## Mesotaenium endlicherianum metabolites after 1 hour of UV-B versus control light

This comparison tests how one hour of UV-B changes the small-molecule content of Mesotaenium endlicherianum, a unicellular alga from the lineage closest to land plants. Cells on solid medium received UV-B (peak 311 nm, 1.7–2.9 W/m²) in addition to growth light, and were compared with time-matched cells under growth light only. Extracts were analysed by reversed-phase LC-MS in negative ion mode.

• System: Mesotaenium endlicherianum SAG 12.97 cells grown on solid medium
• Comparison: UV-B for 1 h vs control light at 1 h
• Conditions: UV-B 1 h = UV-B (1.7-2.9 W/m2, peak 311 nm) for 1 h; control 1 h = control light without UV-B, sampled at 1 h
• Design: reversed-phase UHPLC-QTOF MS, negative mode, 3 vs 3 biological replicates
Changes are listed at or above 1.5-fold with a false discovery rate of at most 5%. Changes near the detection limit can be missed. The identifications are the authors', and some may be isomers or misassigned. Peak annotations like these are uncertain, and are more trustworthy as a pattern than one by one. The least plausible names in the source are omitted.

Of 41 compounds compared, 12 were higher and 2 lower in “UV-B 1 h” than in “control 1 h”.

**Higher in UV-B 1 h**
• Isoleucine: 5.6x, 3/3 agree
• Tryptophan: 4.6x, 3/3 agree
• Phenylalanine: 3.5x, 3/3 agree
• 5'-Methylthioadenosine: 3.4x, 3/3 agree
• UDP-galactose: 3.4x, 3/3 agree
• Guanosine: 2.4x, 3/3 agree
• Tyrosine: 2.4x, 3/3 agree
• Citric acid: 2.3x, 3/3 agree
• Threonine: 2x, 3/3 agree
• Histidine: 1.7x, 3/3 agree
• Serine: 1.7x, 3/3 agree
• Glutamic acid: 1.6x, 3/3 agree

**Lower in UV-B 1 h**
• 3-Methyl-2-oxobutanoic acid: 3x, 3/3 agree
• Succinic acid: 2.4x, 3/3 agree

Isoleucine, tryptophan and phenylalanine show the largest rises, joined by 5'-methylthioadenosine, UDP-galactose and citric acid. Several other amino acids, including tyrosine, threonine, histidine, serine and glutamic acid, are modestly higher. Succinic acid and 3-methyl-2-oxobutanoic acid are lower.